PE 42:6

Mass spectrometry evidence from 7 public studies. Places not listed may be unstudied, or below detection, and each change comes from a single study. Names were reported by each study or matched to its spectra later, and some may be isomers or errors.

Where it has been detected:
- heart (Mus musculus)	2 studies
- blood plasma (Gadus morhua)	1 study
- heart left ventricle (Homo sapiens)	1 study
- neuroblastoma PDX-derived organoid cells (Homo sapiens)	1 study
- gastrocnemius muscle (Mus musculus)	1 study
- ovary (Mytilus edulis)	1 study
- testis (Mytilus edulis)	1 study

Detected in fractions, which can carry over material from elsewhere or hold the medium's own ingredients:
- liver, microsomes (Gadus morhua)	1 study

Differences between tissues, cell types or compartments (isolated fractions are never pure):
- Mytilus edulis | ovary vs testis | 4.5x lower (n=43)